Title: Lipids in blood plasma of healthy adults (negative-ion lipidomics)

Fasting morning plasma from healthy adults was extracted with methanol/water and methyl tert-butyl ether. The lipid extract was profiled by untargeted liquid chromatography–mass spectrometry in negative ion mode. These adults were the control group in a study of rheumatoid arthritis treatment response.

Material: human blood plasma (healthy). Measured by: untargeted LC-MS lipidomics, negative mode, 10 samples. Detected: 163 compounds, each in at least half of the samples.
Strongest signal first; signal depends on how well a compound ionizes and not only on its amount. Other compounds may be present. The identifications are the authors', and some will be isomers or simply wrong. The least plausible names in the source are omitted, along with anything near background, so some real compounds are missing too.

1. SM 18:1;O2/16:0
2. PC 16:0_22:6
3. SM 18:1;O2/24:1
4. SM 18:1;O2/24:0
5. PC 18:0_22:6
6. LPC 18:2
7. LPC 18:1
8. PC 16:0_20:5
9. SM 18:1;O2/20:0
10. PI 18:0_20:4
11. PC O-16:0/20:4
12. PE P-18:0_20:4
13. PC O-16:0/22:5
14. PC 18:2_20:4
15. PC P-16:0/20:4
16. SM 18:1;O2/14:0
17. PC O-16:0/22:4
18. PE P-18:0/20:5
19. PE P-16:0_20:4
20. PC 17:0_18:2
21. PC O-16:0_22:6
22. Cer 18:1;O2/24:0
23. PC P-16:0/18:2
24. LPC 20:4
25. SM 18:1;O2/20:1
26. PC 18:0_22:5
27. PE P-18:0/22:6
28. PI 18:0_18:2
29. PE 18:0_20:4
30. PE P-18:0_18:2
31. LacCer 18:1;O2/16:0
32. PC 18:1_22:6
33. PI 16:0_20:4
34. PE 16:0_22:6
35. PC O-16:0_18:2
36. Cholesterol sulfate
37. PE P-18:1/22:6
38. PI 16:0_18:2
39. PC 18:2_22:6
40. PC O-18:0/22:5
41. LPC 22:6
42. SM 18:0;O2/16:0
43. PI 18:0_20:3
44. PC O-18:0/22:6
45. PE O-16:0/20:4
46. Cer 18:1;O2/24:1
47. GlcCer 18:1;O2/24:0
48. PC P-16:0/16:0
49. PC P-16:0/22:6
50. PE O-18:0/22:6
51. Cer 18:1;O2/23:0
52. Cer 18:1;O2/22:0
53. PE P-16:0/18:2
54. LPC 20:3
55. GM3 18:1;O2/16:0
56. LPC 16:1
57. LPE 18:2
58. Cer 18:2;O2/24:0
59. LPE 18:0
60. HexCer 18:1;O2/24:1
61. PE 16:0_20:4
62. PC O-18:0/22:4
63. LPE 22:6
64. PC 14:0_22:6
65. PI 18:1_18:2
66. LPE 20:4
67. Dehydroepiandrosterone sulfate
68. PI 16:0_22:6
69. PE 16:0_18:2
70. Gb3 18:1;O2/16:0
71. Androsterone sulfate
72. PE P-18:0/18:1
73. PI 18:0_22:6
74. PC P-18:0/22:6
75. PI 18:0_18:1
76. LPE 16:0
77. GlcCer 18:1;O2/23:0
78. PC 15:0_22:6
79. LacCer 18:1;O2/24:1
80. GM3 18:1;O2/24:1
81. PE 18:1_20:4
82. PE 18:1_18:2
83. GM3 18:1;O2/22:0
84. LPE 18:1
85. PE 18:0_20:3
86. GM3 18:1;O2/24:0
87. PE 18:1_22:6
88. PE P-16:0/20:5
89. PI 16:0_18:1
90. LPC 20:2
91. LPC O-16:0
92. PI 16:0_20:3
93. LPC 22:5
94. LPC O-18:1
95. LPC 14:0
96. LPC 20:5
97. PE P-18:0/22:4
98. LPC 20:1
99. TG 16:0_18:2_20:4
100. LPC 18:3
101. Cer 18:1;O2/25:0
102. TG 18:0_18:1_18:1
103. Cer 18:0;O2/24:0
104. Cer 18:2;O2/22:0
105. Cer 18:1;O2/16:0
106. Cer 18:2;O2/23:0
107. TG 16:0_16:0_18:2
108. PE 16:0_20:3
109. LPC 20:0
110. Cer 18:1;O2/20:0
111. Cer 18:0;O2/22:0
112. GM3 18:1;O2/18:0
113. GlcCer 18:1;O2/20:0
114. TG 16:1_16:1_18:1
115. LacCer 18:1;O2/24:0
116. TG 16:0_18:1_20:4
117. LacCer 18:1;O2/22:0
118. LPC O-18:0
119. Gb3 18:1;O2/22:0
120. LPI 20:4
121. Cer 18:1;O2/18:0
122. LPE P-16:0
123. Cer 18:0;O2/23:0
124. PE 16:0_20:5
125. CE 18:2
126. PI 18:0_22:4
127. LPC 22:4
128. FA 22:5
129. LPI 18:0
130. LPE 20:3
131. PE O-18:0/18:1
132. PE O-16:0/18:2
133. GM3 18:1;O2/20:0
134. PE O-18:0/22:4
135. LPI 18:2
136. CE 20:4
137. GlcCer 18:1;O2/18:0
138. DG 18:1_18:2
139. DG 18:1_18:1
140. Palmitoleic acid
141. Gondoic acid
142. TG 16:1_16:1_18:2
143. CE 18:1
144. alpha-Linolenic acid
145. Adrenic acid
146. LPI 18:1
147. TG 16:0_18:0_18:0
148. TG 16:0_16:0_18:0
149. Cer 18:2;O2/16:0
150. LacCer 18:1;O2/18:0
151. TG 16:0_16:0_16:1
152. CAR 18:2
153. TG 16:0_16:1_16:1
154. PE 16:0_18:3
155. Cer 18:1;O2/14:0
156. DG 16:0_18:1
157. Cer 18:0;O2/20:0
158. Cer 18:0;O2/18:0
159. LPI 20:3
160. TG 16:0_16:0_16:0
161. CE 20:3
162. Cholic acid
163. MG 18:0

Sphingomyelins and phosphatidylcholines carrying docosahexaenoic or arachidonic acid lead the list, followed by lysophosphatidylcholines and ether-linked (plasmalogen) PC and PE species. These are the main phospholipid classes carried by plasma lipoproteins. Neutral lipids such as triglycerides and cholesteryl esters ionize poorly in negative mode, so they rank lower here than their true plasma abundance.